**Lipids detected in human colorectal cancer organoids by reversed-phase positive-mode LC-MS**

Human colorectal cancer organoids embedded in Matrigel were profiled after different extraction procedures, and some were also exposed to 5-fluorouracil for 24 hours. Lipid extracts were separated on a C8 reversed-phase column and detected by high-resolution mass spectrometry in positive ion mode. Signals not clearly above those of matrix-only blanks were filtered out.

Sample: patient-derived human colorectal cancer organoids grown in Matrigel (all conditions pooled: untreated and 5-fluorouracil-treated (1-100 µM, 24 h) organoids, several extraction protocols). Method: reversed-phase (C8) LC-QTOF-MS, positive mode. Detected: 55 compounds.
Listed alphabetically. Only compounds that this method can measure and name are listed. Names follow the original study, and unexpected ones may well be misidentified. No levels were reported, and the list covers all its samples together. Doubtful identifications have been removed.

* Cer 18:1;O2/16:0
* PC 28:0
* PC 30:0
* PC 30:1
* PC 32:0
* PC 32:1
* PC 32:2
* PC 34:0
* PC 34:1
* PC 34:2
* PC 34:3
* PC 36:0
* PC 36:1
* PC 36:2
* PC 36:3
* PC 36:4
* PC 36:5
* PC 38:2
* PC 38:3
* PC 38:4
* PC 38:5
* PC 38:6
* PC 40:5
* PC O-30:1
* PC O-32:1
* PC O-32:2
* PC O-34:0
* PC O-34:2
* PC O-34:3
* PC O-36:4
* PE 34:1
* PE 34:2
* PE 36:1
* PE 36:2
* PE 36:3
* PE 36:4
* PE 38:3
* PE 38:4
* PE 38:6
* PE P-36:4
* PE P-38:4
* PE P-40:5
* SM 34:1
* SM 34:2
* SM 36:2
* SM 42:1
* SM 42:2
* SM 42:3
* TG 50:1
* TG 50:2
* TG 52:2
* TG 54:2
* TG 54:3
* TG 54:4
* TG 54:5

Phosphatidylcholines with a wide range of chain lengths form the bulk of the list, together with ether and plasmalogen phosphatidylcholines and phosphatidylethanolamines, sphingomyelins and one ceramide. Triacylglycerols, the storage lipids of lipid droplets, also appear; neutral lipids like these are captured well only by some extraction procedures.